# TG 46:0

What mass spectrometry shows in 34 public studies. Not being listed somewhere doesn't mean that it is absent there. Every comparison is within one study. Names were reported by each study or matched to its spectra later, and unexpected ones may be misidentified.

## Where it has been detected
- blood plasma (Homo sapiens) [6 studies]
- blood serum (Homo sapiens) [2 studies]
- liver (Mus musculus) [2 studies]
- whole body (Anopheles coluzzii with Plasmodium falciparum) [1 study]
- young adult (Caenorhabditis elegans) [1 study]
- cultured cells (Chaetoceros tenuissimus) [1 study]
- seed (Chenopodium album) [1 study]
- seed (Chenopodium formosanum) [1 study]
- seed (Chenopodium quinoa) [1 study]
- Huh7 cells (Homo sapiens) [1 study]
- skeletal muscle (Homo sapiens) [1 study]
- heart left ventricle (Homo sapiens) [1 study]
- breast cancer cell lines (Homo sapiens) [1 study]
- neuroblastoma PDX-derived organoid cells (Homo sapiens) [1 study]
- urine (Homo sapiens) [1 study]
- breast milk (Homo sapiens) [1 study]
- THP-1 macrophages (Homo sapiens) [1 study]
- esophageal squamous cell carcinoma cells (Homo sapiens) [1 study]
- OVCAR-8 cells (Homo sapiens) [1 study]
- monocyte-derived macrophages (Homo sapiens with Mycobacterium tuberculosis) [1 study]
- gastrocnemius muscle (Mus musculus) [1 study]
- heart (Mus musculus) [1 study]
- brown adipose tissue (Mus musculus) [1 study]
- bone marrow-derived megakaryocytes (Mus musculus) [1 study]
- alveolar macrophages (Mus musculus) [1 study]
- ovary (Mytilus edulis) [1 study]
- testis (Mytilus edulis) [1 study]
- cultured cells (Saccharomyces cerevisiae) [1 study]
- ocean water column (microbial community) [1 study]

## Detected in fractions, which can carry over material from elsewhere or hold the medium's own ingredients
- skin surface, fingerprint residue (Homo sapiens) [1 study]
- blood plasma, very-low-density lipoproteins (Homo sapiens) [1 study]

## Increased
- congenital lipodystrophy vs healthy controls [fasting blood plasma from people]: 3.6-fold (n=14)

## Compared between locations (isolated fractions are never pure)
- ovary vs testis [Mytilus edulis]: 1.8-fold higher (n=43)